Title: N-Acetylcysteine

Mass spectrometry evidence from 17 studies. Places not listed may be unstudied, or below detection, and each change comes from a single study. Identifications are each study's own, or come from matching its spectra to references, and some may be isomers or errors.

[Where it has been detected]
urine (Homo sapiens) — 3 studies
liver (Mus musculus) — 2 studies
whole body (Drosophila melanogaster) — 1 study
PC-3M cells (Homo sapiens) — 1 study
feces (Homo sapiens) — 1 study
patient-derived xenograft tumor (Homo sapiens with Mus musculus) — 1 study
breast tumor (Homo sapiens) — 1 study
Panc 10.05 cells (Homo sapiens) — 1 study
MSIE cells (Mus musculus) — 1 study
cecal contents (Mus musculus) — 1 study
gastrocnemius muscle (Mus musculus) — 1 study
lens fiber cells (Mus musculus) — 1 study
placenta (Mus musculus) — 1 study
quadriceps muscle (Mus musculus) — 1 study
feces (Mus musculus) — 1 study

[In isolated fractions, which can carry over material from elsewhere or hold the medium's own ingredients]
cultured cells, culture medium (Lactobacillus crispatus) — 1 study

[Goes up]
immortalized mouse small intestinal epithelial (MSIE) cells | 2 mM butyrate (2 days) vs untreated | 1.9× (n=4)
quadriceps muscle of adult male C57BL/6NTac mice | clenbuterol (5 days) vs regular water, both overnight fasted | 1.5× (n=7)
bodies (thorax and abdomen) of adult male Drosophila melanogaster (w1118CS) | refed with glucose (1 h) vs fasted, on control diet | 3.4× (n=5)
bodies (thorax and abdomen) of adult male Drosophila melanogaster (w1118CS) | high sugar diet (7 days) vs control diet, both fasted | 2.1× (n=5)